Title: DG 18:1_20:2

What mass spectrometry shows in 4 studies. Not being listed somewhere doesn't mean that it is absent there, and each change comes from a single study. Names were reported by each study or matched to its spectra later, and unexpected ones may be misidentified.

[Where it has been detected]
Huh7 cells (Homo sapiens) | 1 study
blood serum (Homo sapiens) | 1 study
EO771 cells (Mus musculus) | 1 study
liver (Mus musculus) | 1 study